Polar metabolites detected by negative-mode LC-MS in blue mussel (Mytilus edulis) post-larvae

Blue mussel larvae were reared in the laboratory from spawning to the post-larval stage, either in control conditions or under low, medium or high levels of played-back shipping noise. Whole post-larvae were pooled, freeze-dried and extracted with methanol, chloroform and water. The water-soluble fraction was analysed by reverse-phase liquid chromatography with tandem mass spectrometry in negative ionisation mode, and compounds were putatively identified by spectral library matching. This page lists the compounds identified across all exposure groups together.

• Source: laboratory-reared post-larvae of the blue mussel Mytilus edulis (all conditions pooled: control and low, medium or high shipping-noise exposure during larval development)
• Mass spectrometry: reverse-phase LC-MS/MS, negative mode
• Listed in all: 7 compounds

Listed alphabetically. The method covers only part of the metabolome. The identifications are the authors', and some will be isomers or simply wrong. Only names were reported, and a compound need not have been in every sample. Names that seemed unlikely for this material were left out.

• ADP
• Alanine
• Aspartic acid
• Citric acid
• Lactic acid
• Malic acid
• Taurine

The list is small and consists of central metabolites: the TCA-cycle acids citrate and malate, lactate, the amino acids alanine and aspartate, and ADP. Taurine, a major osmolyte in marine invertebrates, is also among them. Only the polar fraction of the extract was analysed, so lipids are not represented.